== N-(1-Deoxy-1-fructosyl)leucine ==

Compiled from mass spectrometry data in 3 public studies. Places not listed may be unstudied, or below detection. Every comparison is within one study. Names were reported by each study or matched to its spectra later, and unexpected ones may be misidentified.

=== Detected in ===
- leaf (Camellia sinensis)  1 study
- flower (Dendrobium officinale)  1 study
- blood plasma (Homo sapiens)  1 study

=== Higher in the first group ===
- hot-water extracts of tea shoots (one bud with three leaves) of Camellia sinensis cultivar Fuding Dabaicha; white tea vs green tea processing: 7.5x (n=6)
- hot-water extracts of tea shoots (one bud with three leaves) of Camellia sinensis cultivar Fuding Dabaicha; black tea vs green tea processing: 15x (n=6)
- hot-water extracts of tea shoots (one bud with three leaves) of Camellia sinensis cultivar Fuding Dabaicha; 12 h withering vs fresh leaves: 2.7x (n=3)
- hot-water extracts of tea shoots (one bud with three leaves) of Camellia sinensis cultivar Fuding Dabaicha; 24 h withering vs fresh leaves: 8.6x (n=3)
- hot-water extracts of tea shoots (one bud with three leaves) of Camellia sinensis cultivar Fuding Dabaicha; white tea (36 h withering, dried) vs fresh leaves: 10x (n=3)

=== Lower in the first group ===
- hot-water extracts of tea shoots (one bud with three leaves) of Camellia sinensis cultivar Fuding Dabaicha; white tea vs black tea processing: 1.9x (n=6)